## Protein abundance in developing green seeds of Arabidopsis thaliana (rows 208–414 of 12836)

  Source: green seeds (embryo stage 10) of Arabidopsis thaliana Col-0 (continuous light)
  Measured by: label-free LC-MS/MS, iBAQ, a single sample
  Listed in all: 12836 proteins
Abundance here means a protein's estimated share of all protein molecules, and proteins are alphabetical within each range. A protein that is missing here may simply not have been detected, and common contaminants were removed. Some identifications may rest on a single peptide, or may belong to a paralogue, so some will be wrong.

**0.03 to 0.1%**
AAC1 (ADP,ATP carrier protein 1, mitochondrial); AAO4 (Aldehyde oxidase 4); accD (Acetyl-coenzyme A carboxylase carboxyl transferase subunit beta, chloroplastic); ACCT2 (Acetyl-CoA acetyltransferase 2); ACLB-2 (ATP-citrate synthase beta chain protein 2); ACO1 (Aconitate hydratase 1); ACO2 (1-aminocyclopropane-1-carboxylate oxidase 2); ACO3 (Aconitate hydratase 3, mitochondrial); ACP1 (Acyl carrier protein 1, chloroplastic); ADH2 (Alcohol dehydrogenase class-3); AHA1 (ATPase 1, plasma membrane-type); AIM1 (Peroxisomal fatty acid beta-oxidation multifunctional protein AIM1); ALDH2B4 (Aldehyde dehydrogenase family 2 member B4, mitochondrial); ALDH7B4 (Aldehyde dehydrogenase family 7 member B4); ASD2 (Alpha-L-arabinofuranosidase 2); ASP2 (Aspartate aminotransferase, cytoplasmic isozyme 1); ASP5 (Aspartate aminotransferase, chloroplastic); ASPG1 (Protein ASPARTIC PROTEASE IN GUARD CELL 1); At1g12010 (1-aminocyclopropane-1-carboxylate oxidase 3); At1g14940 (Bet v I/Major latex protein domain-containing protein); AT1G17100; At1g23190 (Probable phosphoglucomutase, cytoplasmic 1); At1g51840 (Malectin-like domain-containing protein).
At1g52670 ((thale cress) hypothetical protein); At1g62000 (UPF0540 protein At1g62000); At1g62240 (Uncharacterized protein At1g62240); At1g66430 (Probable fructokinase-6, chloroplastic); AT1G70770; At1g73230 (Nascent polypeptide-associated complex subunit beta); At2g07698 (ATP synthase subunit alpha, mitochondrial); At2g18540 (Vicilin-like seed storage protein At2g18540); At2g22230 (3-hydroxyacyl-[acyl-carrier-protein] dehydratase); At2g24580 (Probable sarcosine oxidase); AT2G30200; At3g04190 (Germin-like protein subfamily 1 member 5); At3g47520 (Malate dehydrogenase, chloroplastic); At3g51000 (soluble epoxide hydrolase); At3g56130 (Lipoyl-binding domain-containing protein); AT4G12290; At4g30880 (Bifunctional inhibitor/plant lipid transfer protein/seed storage helical domain-containing protein); At5g01300 (PEBP (Phosphatidylethanolamine-binding protein) family protein); At5g02240 (Uncharacterized protein At5g02240); At5g12950 (Proline-tRNA ligase (DUF1680)); AT5G13420; At5g13850 (Nascent polypeptide-associated complex subunit alpha-like protein 3); At5g20950 (Beta-D-glucan exohydrolase-like protein).
At5g40420 (Oleosin 21.2 kDa); AT5G46950; BAS1 (2-Cys peroxiredoxin BAS1, chloroplastic); BBM (AP2-like ethylene-responsive transcription factor BBM); BCCP2 (Biotin carboxyl carrier protein of acetyl-CoA carboxylase 2, chloroplastic); BGLU44 (Beta-glucosidase 44); BTF3 (Basic transcription factor 3); BXL1 (Beta-D-xylosidase 1); CAC2 (Biotin carboxylase, chloroplastic); CAC3 (Acetyl-coenzyme A carboxylase carboxyl transferase subunit alpha, chloroplastic); CAT2 (Catalase-2); CBR1 (NADH--cytochrome b5 reductase 1); CCOAOMT1 (Caffeoyl-CoA O-methyltransferase 1); CEP1 (KDEL-tailed cysteine endopeptidase CEP1); CEQORH (Chloroplast envelope quinone oxidoreductase homolog); CHC2 (Clathrin heavy chain 2); CLPC1 (Chaperone protein ClpC1, chloroplastic); CPN20 (20 kDa chaperonin, chloroplastic); CSD1 (Superoxide dismutase [Cu-Zn] 1); CSD2 (Superoxide dismutase [Cu-Zn] 2, chloroplastic); CYP20-1 (Peptidyl-prolyl cis-trans isomerase CYP20-1); CYS4 (Cysteine proteinase inhibitor 4); CYTB5-E (Cytochrome b5 isoform E).
DJ1A (Protein DJ-1 homolog A); dVPE (Vacuolar-processing enzyme delta-isozyme); EBP1 (ERBB-3 BINDING PROTEIN 1); ELF5A-2 (Eukaryotic translation initiation factor 5A-2); EM1 (Em-like protein GEA1); ENO1 (Enolase 1, chloroplastic); ENODL14 (Early nodulin-like protein 14); FACT (Fatty alcohol:caffeoyl-CoA acyltransferase); FBA2 (Fructose-bisphosphate aldolase 2, chloroplastic); FBA3 (Fructose-bisphosphate aldolase 3, chloroplastic); FD3 (Ferredoxin-3, chloroplastic); FDH1 (Formate dehydrogenase, chloroplastic/mitochondrial); FKBP12 (Peptidyl-prolyl cis-trans isomerase FKBP12); FKBP15-1 (Peptidyl-prolyl cis-trans isomerase FKBP15-1); FLA1 (Fasciclin-like arabinogalactan protein 1); FLA7 (Fasciclin-like arabinogalactan protein 7); FLA8 (Fasciclin-like arabinogalactan protein 8); FSD1 (Superoxide dismutase [Fe] 1, chloroplastic); GAPA1 (Glyceraldehyde-3-phosphate dehydrogenase GAPA1, chloroplastic); GAPB (Glyceraldehyde-3-phosphate dehydrogenase GAPB, chloroplastic); GASA10 (Gibberellin-regulated protein 10); GGAT1 (Glutamate--glyoxylate aminotransferase 1); GH3.9 (Putative indole-3-acetic acid-amido synthetase GH3.9).
GLN1-2 (Glutamine synthetase cytosolic isozyme 1-2); GLN1-3 (Glutamine synthetase cytosolic isozyme 1-3); GSTU20 (Glutathione S-transferase U20); HHT1 (Omega-hydroxypalmitate O-feruloyl transferase); HSP70-6 (Heat shock 70 kDa protein 6, chloroplastic); IPS1 (Inositol-3-phosphate synthase isozyme 1); KAT5 (3-ketoacyl-CoA thiolase 5, peroxisomal); KCR1 (Very-long-chain 3-oxoacyl-CoA reductase 1); LACS4 (Long chain acyl-CoA synthetase 4); LACS9 (Long chain acyl-CoA synthetase 9, chloroplastic); LEA (Probable dehydrin LEA); LFNR1 (Ferredoxin--NADP reductase, leaf isozyme 1, chloroplastic); LHCB4.2 (Chlorophyll a-b binding protein CP29.2, chloroplastic); LHCB6; LRX4 (Leucine-rich repeat extensin-like protein 4); LTA2 (Dihydrolipoyllysine-residue acetyltransferase component 4 of pyruvate dehydrogenase complex, chloroplastic); LTPG21 (Non-specific lipid transfer protein GPI-anchored 21); METK4 (S-adenosylmethionine synthase 4); MFT (Protein MOTHER of FT and TFL1); MLP28 (MLP-like protein 28); MPA1 (Puromycin-sensitive aminopeptidase); MPPalpha1 (Probable mitochondrial-processing peptidase subunit alpha-1, mitochondrial); MSD1 (Superoxide dismutase [Mn] 1, mitochondrial).
MSD2 (Superoxide dismutase [Mn] 2, mitochondrial); NDK1 (Nucleoside diphosphate kinase 1); NRS/ER (Bifunctional dTDP-4-dehydrorhamnose 3,5-epimerase/dTDP-4-dehydrorhamnose reductase); NSP5 (Thiohydroximate-O-sulfate sulfur/sulfate-lyase (nitrile-forming) NSP5); NUDT3 (Nudix hydrolase 3); OASA1 (Cysteine synthase 1); OEP162 (Outer envelope pore protein 16-2, chloroplastic); OMR1 (Threonine dehydratase biosynthetic, chloroplastic); OMT1 (Flavone 3'-O-methyltransferase 1); PAB1 (Proteasome subunit alpha type-2-A); PAF1 (Proteasome subunit alpha type-1-A); PBA1 (Proteasome subunit beta type-6); PBF1 (Proteasome subunit beta type-1); PDH-E1 BETA (Pyruvate dehydrogenase E1 component subunit beta-2, chloroplastic); PDIL1-2 (Protein disulfide isomerase-like 1-2); PDIL1-4 (Protein disulfide isomerase-like 1-4); PER22 (Peroxidase 22); PER42 (Peroxidase 42); petA (Cytochrome f); PFP-BETA1 (Pyrophosphate--fructose 6-phosphate 1-phosphotransferase subunit beta 1); PGD2 (6-phosphogluconate dehydrogenase, decarboxylating 2); PKP1 (Plastidial pyruvate kinase 1, chloroplastic); PLAT2 (PLAT domain-containing protein 2).
PME36 (Probable pectinesterase/pectinesterase inhibitor 36); PPI1 (Proton pump-interactor 1); PRF1 (Profilin-1); PRF2 (Profilin-2); PRXIIF (Peroxiredoxin-2F, mitochondrial); psaA (Photosystem I P700 chlorophyll a apoprotein A1); psaB (Photosystem I P700 chlorophyll a apoprotein A2); psaC (Photosystem I iron-sulfur center); PSAH1 (Photosystem I reaction center subunit VI-1, chloroplastic); PSAT1 (Phosphoserine aminotransferase 1, chloroplastic); psbH (Photosystem II reaction center protein H); PSBQ1 (Oxygen-evolving enhancer protein 3-1, chloroplastic); PSBQ2 (Oxygen-evolving enhancer protein 3-2, chloroplastic); PXG5 (Probable peroxygenase 5); RAD52-2 (DNA repair RAD52-like protein 2, chloroplastic); RAN1 (GTP-binding nuclear protein Ran-1); RBCS-2B (Ribulose bisphosphate carboxylase small subunit 2B, chloroplastic); RBG7 (Glycine-rich RNA-binding protein 7); RD21A (Cysteine proteinase RD21A); RGP2 (UDP-arabinopyranose mutase 2); RHM2 (Trifunctional UDP-glucose 4,6-dehydratase/UDP-4-keto-6-deoxy-D-glucose 3,5-epimerase/UDP-4-keto-L-rhamnose-reductase RHM2); RPE (Ribulose-5-phosphate-3-epimerase, chloroplastic); RPL10C (Large ribosomal subunit protein uL16x).
RPL12B (Large ribosomal subunit protein uL11y); RPL22B (Large ribosomal subunit protein eL22z); RPL27B (Large ribosomal subunit protein eL27y); RPL28C (Large ribosomal subunit protein eL28y); RPL34B (Large ribosomal subunit protein eL34y); RPL6A (Large ribosomal subunit protein eL6z); RPL7C (Large ribosomal subunit protein uL30x); RPL8A (Large ribosomal subunit protein uL2z); RPS10C (Small ribosomal subunit protein eS10x); RPS16A (Small ribosomal subunit protein uS9z); RPS18A (Small ribosomal subunit protein uS13z/uS13y/uS13x); RPS25E (Small ribosomal subunit protein eS25w); RPS27AB (Ubiquitin-ribosomal protein eS31y fusion protein); RPS27D (Small ribosomal subunit protein eS27w); RPS28C (Small ribosomal subunit protein eS28x); RPS2B (Small ribosomal subunit protein uS5y/uS5u/uS5v); RPS3B (Small ribosomal subunit protein uS3y); RPS5A (Small ribosomal subunit protein uS7z); RPS7A (Small ribosomal subunit protein eS7z); RPS7C (Small ribosomal subunit protein eS7x); RTNLB1 (Reticulon-like protein B1); RTNLB2 (Reticulon-like protein B2); SAHH1 (Adenosylhomocysteinase 1).
SAM2 (S-adenosylmethionine synthase 2); SBT1.8 (Subtilisin-like protease SBT1.8); SBTI1.1 (Subtilisin-like protease SBT1.1); SCPL17 (Serine carboxypeptidase-like 17); SCPL19 (Serine carboxypeptidase-like 19); SCPL35 (Serine carboxypeptidase-like 35); SPDSYN1 (Spermidine synthase 1); STR16 (Thiosulfate sulfurtransferase 16, chloroplastic); TIF3I1 (Eukaryotic translation initiation factor 3 subunit I); TIM (Triosephosphate isomerase, chloroplastic); TPP2 (Tripeptidyl-peptidase 2); TRX3 (Thioredoxin H3); TRXM2 (Thioredoxin M2, chloroplastic); TSN1 (Ribonuclease TUDOR 1); TUFA (Elongation factor Tu, chloroplastic); UBC10 (Ubiquitin-conjugating enzyme E2 10); UGP1 (UTP--glucose-1-phosphate uridylyltransferase 1); VDAC2 (Mitochondrial outer membrane protein porin 2); VHA-A (V-type proton ATPase catalytic subunit A); VHA-B1 (V-type proton ATPase subunit B1); VHA-c3; XYL1 (Alpha-xylosidase 1); XYLA (Xylose isomerase).